**CE 20:5**

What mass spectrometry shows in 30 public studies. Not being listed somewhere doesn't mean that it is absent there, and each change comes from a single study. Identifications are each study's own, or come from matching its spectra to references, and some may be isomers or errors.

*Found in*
blood plasma (Homo sapiens)  12 studies
blood serum (Homo sapiens)  5 studies
blood plasma (Gadus morhua)  1 study
blood (Homo sapiens)  1 study
Huh7 cells (Homo sapiens)  1 study
skeletal muscle (Homo sapiens)  1 study
heart left ventricle (Homo sapiens)  1 study
breast cancer cell lines (Homo sapiens)  1 study
colorectal tumor (Homo sapiens)  1 study
SH-SY5Y cells (Homo sapiens)  1 study
OVCAR-8 cells (Homo sapiens)  1 study
EO771 cells (Mus musculus)  1 study
heart (Mus musculus)  1 study
milk (Mus musculus)  1 study
kidney (Mus musculus)  1 study
blubber (Tursiops truncatus)  1 study

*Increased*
6-month convalescence vs acute COVID-19 — EDTA blood plasma of adults — 2.4x (n=117)
fatal vs asymptomatic COVID-19 — serum of adult COVID-19 patients without major comorbidities — 1.5x (n=16)
aged (12 months) vs young (8 weeks), both after ischemia-reperfusion injury — kidneys of male C57BL/6J mice — 2.6x (n=3)
MBOAT7 sgRNA vs non-targeting sgRNA, both with MMD overexpression — human OVCAR-8 ovarian carcinoma cells — 1.8x (n=3)

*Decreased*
acute COVID-19 (at hospital admission) vs healthy controls — EDTA blood plasma of adults — 1.6x (n=28)
MMD re-expression vs empty vector, both in MMD knockout — human OVCAR-8 ovarian carcinoma cells — 2.4x (n=3)